Dihydroferulic acid sulfate

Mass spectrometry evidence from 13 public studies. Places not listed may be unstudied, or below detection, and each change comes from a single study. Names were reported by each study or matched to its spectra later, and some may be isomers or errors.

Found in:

- blood plasma (Homo sapiens); 3 studies
- blood serum (Mus musculus); 3 studies
- urine (Homo sapiens); 2 studies
- blood serum (Homo sapiens); 2 studies
- cecal contents (Mus musculus); 1 study
- blood plasma (Mus musculus); 1 study
- placenta (Mus musculus); 1 study
- fetal serum (Mus musculus); 1 study
- liver (Mus musculus); 1 study
- blood serum (Rattus norvegicus); 1 study

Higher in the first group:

- blood serum of 87-week-old female C57BL/6J mice | calorie restriction (fasted overnight) vs ad libitum feeding (not fasted) | 2.7× (n=8)